## FA 26:1

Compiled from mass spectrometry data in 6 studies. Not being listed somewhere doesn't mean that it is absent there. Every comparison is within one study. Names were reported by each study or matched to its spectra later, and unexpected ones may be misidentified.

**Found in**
- blood serum (Homo sapiens) [1 study]
- tear fluid (Homo sapiens) [1 study]
- esophageal squamous cell carcinoma cells (Homo sapiens) [1 study]
- epidermis (Mus musculus) [1 study]
- tear fluid (Mus musculus) [1 study]

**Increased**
- fatty acid fraction of free lipids from epidermis of newborn mice | Fatp4 knockout vs heterozygous control | 6.8x (n=4)
- Toxoplasma gondii RH tachyzoites grown in human foreskin fibroblasts and harvested at room temperature | Kelch13 depletion vs parental TIR1, both 36 h auxin | 3.1x (n=5)

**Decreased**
- fatty acid fraction of free lipids from epidermis of newborn mice | Fatp4 knockout with Fatp1 transgene vs Fatp4 knockout | 7x (n=5)
- human tear fluid collected on Schirmer strips | dry eye disease vs healthy | 2.3x (n=3)